== TG 22:5_34:1 ==

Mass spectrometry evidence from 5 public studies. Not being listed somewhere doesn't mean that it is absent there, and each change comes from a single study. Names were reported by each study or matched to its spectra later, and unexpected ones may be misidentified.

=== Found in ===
* 786-O xenograft tumor (Homo sapiens with Mus musculus); 1 study
* blood serum (Homo sapiens); 1 study
* blood plasma (Homo sapiens); 1 study
* breast cancer cell lines (Homo sapiens); 1 study
* EO771 cells (Mus musculus); 1 study

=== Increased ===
* palmitoleic acid (5 µM, 2 days) vs DMSO [mouse EO771 breast cancer cells]: 2.9-fold (n=3)